Metabolite changes in mung bean sour liquid between 1 h and 24 h of fermentation, negative-mode LC-MS

Mung bean sour liquid is a traditional fermented food from Luoyang, China, produced by fermenting mung beans (Vigna radiata) with a mixed microbial community led by lactic acid bacteria. Liquid from independent workshop batches fermented at ambient temperature (5-10 °C) was compared at 24 h against 1 h by reversed-phase LC-MS in negative ion mode.

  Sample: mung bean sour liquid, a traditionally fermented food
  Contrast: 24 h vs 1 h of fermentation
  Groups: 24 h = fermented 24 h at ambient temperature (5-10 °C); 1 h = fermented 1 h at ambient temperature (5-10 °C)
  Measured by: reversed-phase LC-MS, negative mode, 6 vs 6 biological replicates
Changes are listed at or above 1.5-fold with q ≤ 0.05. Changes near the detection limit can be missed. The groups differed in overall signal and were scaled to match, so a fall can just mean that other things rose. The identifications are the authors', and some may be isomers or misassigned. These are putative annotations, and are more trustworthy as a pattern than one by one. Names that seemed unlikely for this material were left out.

Of 62 compounds compared, 23 were higher and 12 lower in “24 h” than in “1 h”.

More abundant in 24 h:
  Tyr-Ile [12x]
  Val-Ile [7.2x]
  Methionine sulfoxide [6.6x]
  9-HODE [5.1x]
  12,13-DiHOME [4.8x]
  Gln-Ile [4.4x]
  Glu-Ala [4.1x]
  Thr-Ile [3.7x]
  Leu-Ala [3.6x]
  gamma-Glu-Thr [3.4x]
  Ile-Pro [2.7x]
  LPE 18:0 [2.6x]
  Ser-Leu [2.6x]
  LPA 18:2 [2.2x]
  LPC 18:0 [2.2x]
  Citrulline [2.1x]
  LPA 16:0 [2.1x]
  Ser-Val [2x]
  Ala-Ala [1.9x]
  LPE 18:2 [1.9x]
  N-Acetylglutamic acid [1.7x]
  Hydroxyphenyllactic acid [1.6x]
  LPE 18:3 [1.5x]

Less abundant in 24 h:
  Xanthine [110x]
  Stachyose [8.1x]
  Glucose 1-phosphate [6.1x]
  Gluconic acid [5.1x]
  Malic acid [5.1x]
  Tryptophan [4.9x]
  UDP-galactose [3.6x]
  UDP-N-acetylglucosamine [2.8x]
  Arginine [2.5x]
  gamma-Glutamyl-S-methylcysteine [2.4x]
  Galacturonic acid [1.9x]
  Homoglutathione [1.7x]

The largest increases are in hydrophobic dipeptides such as Tyr-Ile and Val-Ile, which fits ongoing breakdown of bean proteins. Methionine sulfoxide and oxidised linoleic acid products (9-HODE, 12,13-DiHOME) also rise several-fold. Xanthine, stachyose, glucose 1-phosphate and malic acid are among the strongest declines.